== Metabolites in stool from healthy adult humans (positive-ion untargeted LC-MS) ==

Stool from healthy volunteers, serving as controls in a study of differentiated thyroid carcinoma, was analysed by untargeted reverse-phase liquid chromatography–mass spectrometry in positive ion mode. Fecal metabolites come from diet, from host secretions and shed cells, and from the gut microbiota. Positive mode favours basic and neutral compounds such as amines, acylcarnitines, nucleobases and pigments.

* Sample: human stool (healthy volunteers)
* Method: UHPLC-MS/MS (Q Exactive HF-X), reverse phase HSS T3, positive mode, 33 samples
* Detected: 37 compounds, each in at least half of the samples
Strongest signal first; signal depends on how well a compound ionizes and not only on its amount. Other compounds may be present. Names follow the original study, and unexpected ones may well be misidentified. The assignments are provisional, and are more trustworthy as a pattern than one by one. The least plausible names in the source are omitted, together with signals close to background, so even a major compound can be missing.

1. LPE 16:0
2. Stercobilin
3. Pheophorbide A
4. Oleic acid
5. DG 16:0_18:1
6. CAR 16:0
7. CAR 18:0
8. Stercobilinogen
9. MG 16:0
10. LPE 14:0
11. Riboflavin
12. Pantothenic acid
13. Val-Ile
14. Nicotinic acid
15. Phe-Ile
16. Arachidonic acid
17. Ile-Tyr
18. Indole-3-carboxaldehyde
19. Sphingosine
20. Val-Lys
21. Phe-Val
22. Cinnamic acid
23. Ile-Thr
24. Xanthine
25. 7-Methylguanine
26. Val-Val
27. N8-Acetylspermidine
28. Adenine
29. Sphinganine
30. Piperine: found in 32 of 33
31. Pipecolic acid
32. Pro-Ala
33. Proline
34. alpha-Tocopherol
35. Benzoic acid
36. Histamine: found in 30 of 33
37. Cadaverine: found in 18 of 33

Stercobilin, the brown pigment of feces, ranks near the top together with its precursor stercobilinogen; both arise when gut bacteria reduce bilirubin excreted in bile. Pheophorbide A is a breakdown product of dietary chlorophyll, and piperine comes from black pepper, reflecting diet. Long-chain acylcarnitines and lysophospholipids indicate a contribution of host membranes and lipid metabolism.